**TG 16:0_20:4_22:6**

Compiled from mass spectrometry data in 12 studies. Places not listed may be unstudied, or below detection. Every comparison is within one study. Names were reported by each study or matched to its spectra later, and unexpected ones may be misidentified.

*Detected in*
  liver (Mus musculus)  3 studies
  blood plasma (Homo sapiens)  2 studies
  blood serum (Homo sapiens)  1 study
  blood plasma (Mus musculus)  1 study
  brain (Mus musculus)  1 study
  kidney (Mus musculus)  1 study
  eye (Mus musculus)  1 study
  retina (Mus musculus)  1 study
  liver (Sus scrofa)  1 study

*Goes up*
  liver of mice | methionine-choline deficient diet vs control diet | 24x (n=6)

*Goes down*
  kidneys of 8-month-old female C57BL/6J mice | avasimibe vs none, both on a high-fat diet | 1.9x (n=3)